== Positive-mode metabolites in xylem sap of poplar (Populus × canescens) supplied with 8 mM versus 2 mM nitrate ==

Hybrid poplar (Populus tremula × P. alba, clone INRA 717-1B4) was grown with potassium nitrate as its nitrogen source. It was then given either 8 mM or 2 mM nitrate for three weeks. Xylem sap was collected by root pressure from the cut stump over four hours and profiled by untargeted reverse-phase LC-MS in positive mode.

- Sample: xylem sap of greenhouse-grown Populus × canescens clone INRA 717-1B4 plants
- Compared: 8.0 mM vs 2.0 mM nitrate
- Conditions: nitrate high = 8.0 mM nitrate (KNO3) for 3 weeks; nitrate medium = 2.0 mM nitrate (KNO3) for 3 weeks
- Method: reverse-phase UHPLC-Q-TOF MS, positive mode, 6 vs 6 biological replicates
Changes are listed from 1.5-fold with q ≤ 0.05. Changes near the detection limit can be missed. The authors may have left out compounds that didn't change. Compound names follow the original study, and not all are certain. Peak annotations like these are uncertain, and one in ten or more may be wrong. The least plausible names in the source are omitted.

Of 7 compounds compared, none was higher and 1 lower in “nitrate high” than in “nitrate medium”.

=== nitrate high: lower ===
{"Name": "Dihydroxybenzoic acid glucoside", "Factor": "3.6x", "Replicates agreeing": "6/6", "q": 0.001}

A dihydroxybenzoic acid glucoside, a glycosylated phenolic, is lower in sap from plants given the higher nitrate supply. It follows nitrogen supply in the same direction in ammonium-fed plants. The annotation rests on accurate mass and MS/MS, and the isomer is not specified.